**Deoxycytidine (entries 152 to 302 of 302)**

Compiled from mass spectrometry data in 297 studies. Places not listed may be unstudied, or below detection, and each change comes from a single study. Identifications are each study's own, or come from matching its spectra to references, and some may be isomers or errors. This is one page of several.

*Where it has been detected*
• feces (Mus musculus with Saccharomyces boulardii); 1 study
• intestine (Mus musculus); 1 study
• left ventricle (Mus musculus); 1 study
• colorectal tumor (Mus musculus); 1 study
• gut contents (Mus musculus); 1 study
• intestinal contents (Mus musculus with Escherichia coli); 1 study
• small intestinal content (Mus musculus); 1 study
• lens (Mus musculus); 1 study
• lens fiber cells (Mus musculus); 1 study
• epididymal white adipose tissue (Mus musculus); 1 study
• skeletal muscle (Mus musculus); 1 study
• visceral white adipose tissue (Mus musculus); 1 study
• embryonic stem cells (Mus musculus); 1 study
• prostate (Mus musculus); 1 study
• fetal serum (Mus musculus); 1 study
• embryonic fibroblasts (Mus musculus); 1 study
• peritoneal macrophages (Mus musculus); 1 study
• striatum (Mus musculus); 1 study
• bone marrow stromal cells (Mus musculus); 1 study
• bone marrow monocytes (Mus musculus); 1 study
• cultured cells (Nostoc sp.); 1 study
• blood plasma (Oryctolagus cuniculus); 1 study
• grain (Oryza sativa); 1 study
• colonic contents (Ovis aries); 1 study
• feces (Ovis aries); 1 study
• rumen contents (Ovis aries); 1 study
• longissimus dorsi muscle (Ovis aries); 1 study
• feces (Panthera tigris altaica); 1 study
• rhizome (Paris fargesii); 1 study
• rhizome (Paris forrestii); 1 study
• rhizome (Paris polyphylla var. yunnanensis); 1 study
• cultured cells (Pelagibacterales bacterium LSUCC0261); 1 study
• gill (Penaeus vannamei); 1 study
• leaf (Piper sarmentosum); 1 study
• flower (Piper sarmentosum); 1 study
• fruit (Piper sarmentosum); 1 study
• root (Piper sarmentosum); 1 study
• stem (Piper sarmentosum); 1 study
• cultured cells (Prochlorococcus marinus); 1 study
• cultured cells (Prymnesium polylepis); 1 study
• cultured cells (Pseudomonas protegens); 1 study
• brain (Rattus norvegicus); 1 study
• colon (Rattus norvegicus); 1 study
• urine (Rattus norvegicus); 1 study
• feces (Rattus norvegicus); 1 study
• feces (Rhinolophus ferrumequinum); 1 study
• cultured cells (Saccharomyces cerevisiae); 1 study
• intestine (Seriola dumerili); 1 study
• intestinal contents (Siniperca chuatsi); 1 study
• cultured cells (Streptococcus pneumoniae); 1 study
• cultured cells (Streptomyces clavuligerus); 1 study
• feces (Sus scrofa); 1 study
• placenta (Sus scrofa); 1 study
• longissimus dorsi muscle (Sus scrofa); 1 study
• heart (Sus scrofa); 1 study
• milk (Sus scrofa); 1 study
• jejunal contents (Sus scrofa); 1 study
• IPEC-J2 cells (Sus scrofa); 1 study
• IPEC-J2 cells (Sus scrofa with Porcine epidemic diarrhea virus); 1 study
• IPEC-J2 cells (Sus scrofa with Rotavirus A); 1 study
• IPEC-J2 cells (Sus scrofa with Rotavirus A with Porcine epidemic diarrhea virus); 1 study
• feces (Taeniopygia guttata); 1 study
• pupa (Telenomus remus); 1 study
• fruiting body (Tremella fuciformis); 1 study
• leaf (Triticum aestivum); 1 study
• bloodstream form (Trypanosoma brucei); 1 study
• rhizosphere soil (microbial community); 1 study
• salt marsh sediment (microbial community); 1 study
• soil (microbial community); 1 study
• enrichment culture (microbial community); 1 study
• compost (microbial community with Agaricus bisporus); 1 study
• stinky tofu brine (microbial community with Glycine max); 1 study
• hindgut (microbial community with Bombus terrestris); 1 study

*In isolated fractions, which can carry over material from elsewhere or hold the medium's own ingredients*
• coral reef seawater, dissolved organic matter (microbial community); 2 studies
• cultured cells, culture medium (Aspergillus fumigatus); 1 study
• duodenum, mucus (Camelus bactrianus); 1 study
• jejunum, mucus (Camelus bactrianus); 1 study
• ileum, mucus (Camelus bactrianus); 1 study
• cultured cells, culture medium (Enterococcus faecium); 1 study
• root, root exudates (Glycine max); 1 study
• seawater, dissolved metabolites (Gorgonia ventalina); 1 study
• End1/E6E7 cells, culture medium (Homo sapiens); 1 study
• End1/E6E7 cells, culture medium (Homo sapiens with Gardnerella vaginalis); 1 study
• End1/E6E7 cells, culture medium (Homo sapiens with Lactobacillus crispatus); 1 study
• glioblastoma stem cells, culture medium (Homo sapiens); 1 study
• glioblastoma stem cells, culture medium (Homo sapiens with Rattus norvegicus); 1 study
• cultured cells, culture medium (Lacticaseibacillus rhamnosus); 1 study
• MSIE cells, culture medium (Mus musculus); 1 study
• root, root exudates (Musa acuminata); 1 study
• seawater, dissolved metabolites (Plexaura homomalla); 1 study
• seawater, dissolved metabolites (Porites astreoides); 1 study
• seawater, dissolved metabolites (Pseudodiploria strigosa); 1 study
• seawater, dissolved metabolites (Ramicrusta textilis); 1 study
• brain organoids, culture medium (Rattus norvegicus); 1 study
• seawater, dissolved metabolites (Siderastrea siderea); 1 study
• cultured cells, culture medium (Staphylococcus aureus); 1 study
• cultured cells, culture medium (Streptomyces sp. HU2014); 1 study
• seawater, dissolved fraction (microbial community); 1 study
• sponge-associated seawater, dissolved organic matter (microbial community with Xestospongia muta); 1 study
• gut microbiome culture, culture medium (microbial community); 1 study
• seawater, dissolved metabolites (microbial community); 1 study

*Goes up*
• cisplatin (10 µM, 24 h) vs control [cisplatin-resistant human A2780/DDP ovarian cancer cells]: 1.7× (n=3)
• DFMO vs untreated [mouse B16 melanoma cells]: 4.6× (n=7)
• podophyllotoxin (20 mg/kg/day) vs control [serum of Sprague-Dawley rats]: 260× (n=7)
• Charles River (hyperparasitemia-susceptible) vs Jackson (resistant) vendor mice [cecal content of 7-week-old female C57BL/6 mice]: 3.1× (n=6)
• DSS-induced colitis vs healthy control [colon tissue of male C57BL/6 mice]: 5.4× (n=6)
• phosphorus stress vs nutrient replete [cultured cells of the coccolithophore Gephyrocapsa oceanica RCC1303]: 5.7× (n=3)
• algU mutant vs wild type, both under 400 mM NaCl hyperosmotic stress [Pseudomonas protegens cells grown in NB medium with 400 mM NaCl to early log phase]: 6.5× (n=6)
• 50 vs 30 days after pollination [embryos of developing Juglans mandshurica fruit]: 2.4× (n=3)
• Yulin Tong Bu formula vs no treatment, both in PCOS model mice [feces of female C57BL/6 mice]: 2.8× (n=6)
• antibiotic treatment vs untreated [feces of female C57BL/6J mice]: 9.4× (n=8)
• black rice varieties vs brown rice varieties [mature unmilled grains of Asian rice (Oryza sativa) varieties]: 2.1× (n=4)
• black rice varieties vs red rice varieties [mature unmilled grains of Asian rice (Oryza sativa) varieties]: 1.6× (n=24)
• cigarette smoke vs filtered air, 3 months [lung of female ApoE-/- mice]: 2.7× (n=9)
• cigarette smoke vs filtered air, 6 months [lung of female ApoE-/- mice]: 3.3× (n=9)
• 2 mM butyrate (2 days) vs untreated [immortalized mouse small intestinal epithelial (MSIE) cells]: 2.9× (n=4)
• 6 months vs 0 months of storage at 2 °C, cultivar Yanlong [kernels of Chinese chestnut (Castanea mollissima) nuts stored at 2 °C]: 3.2× (n=3)
• browning-resistant Yanshanzaofeng vs browning-susceptible Yanlong, at harvest [kernels of Chinese chestnut (Castanea mollissima) nuts stored at 2 °C]: 2× (n=3)
• GABA during elicitation vs no GABA, both M1-polarized for 12 h [thioglycolate-elicited peritoneal macrophages of mice, adherence-purified in culture]: 2.4× (n=6)
• M1 polarization with LPS ± IFN-γ (12 h) vs unpolarized, both after GABA [thioglycolate-elicited peritoneal macrophages of mice, adherence-purified in culture]: 1.6× (n=6)
• Hi-MYC vs wild type, both on control diet [dorsolateral prostate lobes of 24-week-old FVB mice]: 3.9× (n=6)
• Hi-MYC vs wild type, both on high-fat diet [dorsolateral prostate lobes of 24-week-old FVB mice]: 5.8× (n=6)
• low-rate biogas slurry (250 m3/ha/yr) vs untreated [rhizosphere soil of poplar plantations]: 1.6× (n=3)

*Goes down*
• Fusarium graminearum co-culture 24 h vs 0 h [anthers of Triticum aestivum plants at flowering]: 2.6× (n=3)
• IFN-γ (overnight) vs unstimulated [bone marrow-derived macrophages from male C57BL/6 mice, differentiated with L929-conditioned medium]: 3.6× (n=4)
• IFN-γ priming vs none, both LPS-stimulated [bone marrow-derived macrophages from male C57BL/6 mice, differentiated with L929-conditioned medium]: 2.2× (n=4)
• LPS (6 h) vs unstimulated [bone marrow-derived macrophages from male C57BL/6 mice, differentiated with L929-conditioned medium]: 1.6× (n=4)
• Sphingomonas paucimobilis-conditioned vs uninoculated LB medium [LB broth culture supernatant for Sphingomonas paucimobilis]: 3.3× (n=3)
• nitrogen stress vs nutrient replete [cultured cells of the haptophyte Prymnesium (Chrysochromulina) polylepis CCMP1757]: 3.2× (n=3)
• manganese stress vs untreated [Streptococcus pneumoniae D39 cells grown in chemically defined medium]: 2.5× (n=6)
• zinc stress vs untreated [Streptococcus pneumoniae D39 cells grown in chemically defined medium]: 3× (n=6)
• spxB lctO double mutant vs wild type [Streptococcus pneumoniae D39 cells grown in chemically defined medium]: 3.6× (n=6)
• 70 vs 30 days after pollination [embryos of developing Juglans mandshurica fruit]: 3.2× (n=3)
• 90 vs 30 days after pollination [embryos of developing Juglans mandshurica fruit]: 6.5× (n=3)
• Cdk8/19 inhibitor (2 weeks) vs DMSO, in serum/LIF [mouse embryonic stem cell lines cultured in serum/LIF]: 6.6× (n=16)
• live G. vaginalis (24 h) vs untreated [culture supernatant of human End1/E6E7 endocervical epithelial cells]: 2× (n=3)
• DSS-induced colitis vs healthy [feces of mice]: 2.6× (n=9)
• acute GVHD (bone marrow plus T cells) vs bone marrow only transplant [colonic feces of BALB/c recipient mice 14 days after allogeneic transplantation]: 2.4× (n=6)
• bacterial colonization vs germ-free, at 9 weeks [feces of gnotobiotic C57BL/6J mice]: 8.3× (n=4)
• bacteria plus yeast colonization vs germ-free, at 9 weeks [feces of gnotobiotic C57BL/6J mice]: 11× (n=4)
• bacteria plus yeasts vs yeasts alone, at 4 weeks [feces of gnotobiotic C57BL/6J mice]: 13× (n=3)
• PCOS model (high-fat diet + DHEA) vs normal chow + vehicle [feces of female C57BL/6 mice]: 3× (n=6)
• 14 days post amputation (early blastema) vs uninjured limb [distal forelimb tissue (1 mm) of juvenile axolotls]: 3.8× (n=3)
• postnatal day 56 vs postnatal day 21, vehicle-treated [liver of C57BL/6 mice]: 1.5× (n=6)
• smoking cessation after 3 months vs continued cigarette smoke, 6 months [lung of female ApoE-/- mice]: 1.9× (n=9)
• yogurt (fermented) vs non-fermented milk [lyophilized dairy products made from cow's milk]: quantified only in milk (n=5)
• 2 mM butyrate (2 days) vs untreated [culture medium (<3 kDa fraction) of immortalized mouse small intestinal epithelial (MSIE) cells]: 2.6× (n=4)
• AOAA (250 µM, 24 h) vs untreated, both infected with H. pylori [mouse RAW 264.7 macrophage cells]: 1.9× (n=6)
• acute wound edge day 7 vs unwounded skin [skin biopsies from the lower leg of older human adults]: 4.7× (n=13)
• chronic venous ulcer edge vs unwounded skin [skin biopsies from the lower leg of older human adults]: 2.5× (n=9)
• high-protein low-oil substitution line vs Suinong14 [stems of Glycine max plants at 85 days]: 4.3× (n=6)